LPC O-18:1

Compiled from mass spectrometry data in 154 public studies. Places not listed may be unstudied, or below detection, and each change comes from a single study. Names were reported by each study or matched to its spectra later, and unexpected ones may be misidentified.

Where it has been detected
  blood serum (Homo sapiens) [15 studies]
  blood plasma (Homo sapiens) [14 studies]
  blood serum (Mus musculus) [14 studies]
  liver (Mus musculus) [13 studies]
  blood serum (Rattus norvegicus) [7 studies]
  blood plasma (Mus musculus) [6 studies]
  colon (Mus musculus) [3 studies]
  feces (Mus musculus) [3 studies]
  HCT116 cells (Homo sapiens) [2 studies]
  cecal contents (Mus musculus) [2 studies]
  colon contents (Mus musculus) [2 studies]
  heart (Mus musculus) [2 studies]
  brain (Mus musculus) [2 studies]
  intestinal contents (Acrossocheilus fasciatus) [1 study]
  skin (Anas platyrhynchos) [1 study]
  blood plasma (Bos taurus) [1 study]
  ovary (Canis lupus familiaris) [1 study]
  liver (Capra hircus) [1 study]
  hepatopancreas (Eriocheir sinensis) [1 study]
  blood serum (Felis catus) [1 study]
  blood serum (Gallus gallus) [1 study]
  liver (Gallus gallus) [1 study]
  liver (Homo sapiens) [1 study]
  HONE-1 cells (Homo sapiens) [1 study]
  CEM-T4 cells (Homo sapiens) [1 study]
  MOLT-4 cells (Homo sapiens) [1 study]
  MT-4 cells (Homo sapiens) [1 study]
  TL-Om1 cells (Homo sapiens) [1 study]
  myometrium (Homo sapiens) [1 study]
  colorectal tumor (Homo sapiens) [1 study]
  HepG2 cells (Homo sapiens) [1 study]
  NCI-H28 cells (Homo sapiens) [1 study]
  aortic valve (Homo sapiens) [1 study]
  MDA-MB-231 cells (Homo sapiens) [1 study]
  skeletal muscle (Homo sapiens) [1 study]
  heart left ventricle (Homo sapiens) [1 study]
  breast cancer xenograft (Homo sapiens with Mus musculus) [1 study]
  breast cancer xenograft (Homo sapiens with Mus musculus with Gallus gallus) [1 study]
  DLD-1 cells (Homo sapiens) [1 study]
  diabetic foot ulcer (Homo sapiens with Staphylococcus aureus) [1 study]
  NCI-H460 cells (Homo sapiens) [1 study]
  HEC-1-B cells (Homo sapiens) [1 study]
  left atrial appendage (Homo sapiens) [1 study]
  adipose tissue (Homo sapiens) [1 study]
  tear fluid (Homo sapiens) [1 study]
  786-O xenograft tumor (Homo sapiens with Mus musculus) [1 study]
  glioma cells (Homo sapiens) [1 study]
  blood plasma (Homo sapiens with Trypanosoma brucei) [1 study]
  saliva (Homo sapiens) [1 study]
  uterine fluid (Homo sapiens) [1 study]
  blood plasma (Homo sapiens with Plasmodium falciparum) [1 study]
  THP-1 macrophages (Homo sapiens) [1 study]
  colorectum (Homo sapiens) [1 study]
  cerebral cortex (Homo sapiens) [1 study]
  PANC-1 cells (Homo sapiens) [1 study]
  SW1990 cells (Homo sapiens) [1 study]
  colon (Macaca fascicularis) [1 study]
  lung (Mus musculus) [1 study]
  hippocampus (Mus musculus) [1 study]
  ileal contents (Mus musculus) [1 study]
  testis (Mus musculus) [1 study]
  oral squamous cell carcinoma (Mus musculus) [1 study]
  heart left ventricle (Mus musculus) [1 study]
  RAW264.7 cells (Mus musculus) [1 study]
  BV-2 cells (Mus musculus) [1 study]
  tumor-associated macrophages (Mus musculus) [1 study]
  skin wound (Mus musculus) [1 study]
  spleen B cells (Mus musculus) [1 study]
  skeletal muscle (Mus musculus) [1 study]
  skin (Mus musculus) [1 study]
  colorectal tumor (Mus musculus) [1 study]
  gut contents (Mus musculus) [1 study]
  stomach (Mus musculus) [1 study]
  brown adipose tissue (Mus musculus) [1 study]
  kidney (Mus musculus) [1 study]
  eye (Mus musculus) [1 study]
  blood serum (Mus musculus with Babesia microti) [1 study]
  alveolar macrophages (Mus musculus) [1 study]
  ovary (Mytilus edulis) [1 study]
  testis (Mytilus edulis) [1 study]
  longissimus dorsi muscle (Oryctolagus cuniculus) [1 study]
  abdominal aorta (Oryctolagus cuniculus) [1 study]
  skeletal muscle satellite cells (Ovis aries) [1 study]
  blood serum (Ovis aries) [1 study]
  longissimus dorsi muscle (Ovis aries) [1 study]
  liver (Rattus norvegicus) [1 study]
  feces (Rattus norvegicus) [1 study]
  blood plasma (Rattus norvegicus) [1 study]
  hippocampus (Rattus norvegicus) [1 study]
  liver (Silurus meridionalis) [1 study]
  blood plasma (Sus scrofa) [1 study]
  backfat (Sus scrofa) [1 study]
  milk (Sus scrofa) [1 study]
  blood serum (Sus scrofa) [1 study]

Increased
  human blood serum | chronic hepatitis B immune active phase vs healthy | 1.5-fold (n=12)
  liver of mice | methionine-choline deficient diet vs control diet | 2.6-fold (n=6)

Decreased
  blood plasma of 40-week-old rats | spontaneously hypertensive rats vs Wistar-Kyoto rats | 1.8-fold (n=6)
  blood plasma of male C57BL/6J mice | dietary ε-polylysine 300 mg/kg vs no ε-polylysine | 1.5-fold (n=10)
  blood plasma of male C57BL/6J mice | dietary ε-polylysine 600 mg/kg vs no ε-polylysine | 1.6-fold (n=10)
  blood plasma of male C57BL/6J mice | dietary ε-polylysine 1200 mg/kg vs no ε-polylysine | 1.7-fold (n=10)
  human blood serum | traumatic intracerebral hemorrhage vs controls | 2.9-fold (n=10)
  blood serum of adults | end-stage renal disease vs healthy | 1.5-fold (n=68)
  human primary triple-negative breast cancer patient-derived xenograft tumour tissue | chick CAM engraftment vs ex vivo slice culture, day 9 | 2.8-fold (n=3)
  colon tissue of male C57BL/6 mice | DSS-induced colitis vs healthy control | 5.5-fold (n=6)
  human HCT116 colorectal cancer cells | ECI2 overexpression vs negative control vector | 1.9-fold (n=3)
  donor T follicular helper cells sorted from spleens of mouse recipients 8 days after LCMV infection | Acaca deficiency vs control, day 8 after LCMV infection | 1.5-fold (n=4)

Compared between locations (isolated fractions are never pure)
  Mus musculus | colonic vs duodenal contents, control mice | 4.3-fold higher (n=6)